== Human whole-blood metabolites at 34 versus 10 hours of fasting ==

Healthy young adult volunteers stopped eating and took only calorie-free drinks. Whole blood was drawn from the same people in the morning at 10 and at 34 hours without food. It was quenched immediately in cold methanol and analysed by hydrophilic-interaction LC-MS in negative ion mode. Whole blood combines plasma with red-cell contents.

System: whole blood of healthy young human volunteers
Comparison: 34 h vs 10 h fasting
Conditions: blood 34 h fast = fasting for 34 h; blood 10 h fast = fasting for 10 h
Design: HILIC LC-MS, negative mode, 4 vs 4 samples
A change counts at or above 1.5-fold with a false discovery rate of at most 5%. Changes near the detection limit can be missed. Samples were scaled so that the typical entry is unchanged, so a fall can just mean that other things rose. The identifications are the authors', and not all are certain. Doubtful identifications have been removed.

Of 83 compounds tested, 4 were higher and 1 lower in “blood 34 h fast” than in “blood 10 h fast”.

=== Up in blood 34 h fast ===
6-Phosphogluconic acid: 14-fold, 4/4 agree; 2-Oxobutanoic acid: 4.8-fold, 4/4 agree; 2-Oxoglutaric acid: 4.5-fold, 4/4 agree; 3-Methyl-2-oxobutanoic acid: 2-fold, 4/4 agree.

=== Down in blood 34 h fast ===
Chenodeoxycholic acid: 9.7-fold, 4/4 agree.

6-Phosphogluconate, 2-oxobutanoate, 2-oxoglutarate and the valine-derived keto acid 3-methyl-2-oxobutanoate rise by a day and a half without food. The bile acid chenodeoxycholate drops.